## PC 40:3

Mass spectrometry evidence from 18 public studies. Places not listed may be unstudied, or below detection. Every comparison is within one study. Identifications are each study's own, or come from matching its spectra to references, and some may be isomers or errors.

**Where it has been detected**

* blood plasma (Homo sapiens) [3 studies]
* wing (Bombyx mori) [1 study]
* young adult (Caenorhabditis elegans) [1 study]
* blood (Homo sapiens) [1 study]
* Huh7 cells (Homo sapiens) [1 study]
* neuroblastoma PDX-derived organoid cells (Homo sapiens) [1 study]
* blood serum (Homo sapiens) [1 study]
* esophageal squamous cell carcinoma cells (Homo sapiens) [1 study]
* monocyte-derived macrophages (Homo sapiens with Mycobacterium tuberculosis) [1 study]
* blood plasma (Macaca fascicularis with Plasmodium knowlesi) [1 study]
* bone marrow plasma (Macaca fascicularis with Plasmodium knowlesi) [1 study]
* blood plasma (Macaca mulatta with Plasmodium knowlesi) [1 study]
* heart (Mus musculus) [1 study]
* liver (Mus musculus) [1 study]
* alveolar macrophages (Mus musculus) [1 study]
* ovary (Mytilus edulis) [1 study]
* testis (Mytilus edulis) [1 study]
* blood plasma (Rattus norvegicus) [1 study]

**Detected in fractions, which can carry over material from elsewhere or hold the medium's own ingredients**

* liver, microsomes (Gadus morhua) [1 study]
* bone marrow, blood plasma (Macaca mulatta with Plasmodium knowlesi) [1 study]